Plastochromanol-8

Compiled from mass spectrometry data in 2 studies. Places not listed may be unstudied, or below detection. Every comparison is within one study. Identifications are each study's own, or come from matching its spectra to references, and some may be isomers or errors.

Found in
shoot (Arabidopsis thaliana)	1 study
seedling (Arabidopsis thaliana)	1 study

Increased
shoots of 14-day-old Arabidopsis thaliana seedlings grown in vitro; IRE1B-complemented vs ire1a ire1b double mutant, both on tunicamycin: 2.7-fold (n=6)

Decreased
whole 11-day-old Arabidopsis thaliana seedlings grown on agar plates; arr1,10,12 triple mutant vs wild type, both 200 mM NaCl for 24 h: 1.5-fold (n=5)
shoots of 14-day-old Arabidopsis thaliana seedlings grown in vitro; tunicamycin (100 ng/ml) vs DMSO, ire1a ire1b double mutant: 5.3-fold (n=6)
shoots of 14-day-old Arabidopsis thaliana seedlings grown in vitro; ire1a ire1b double mutant vs wild type, both on tunicamycin: 3.4-fold (n=6)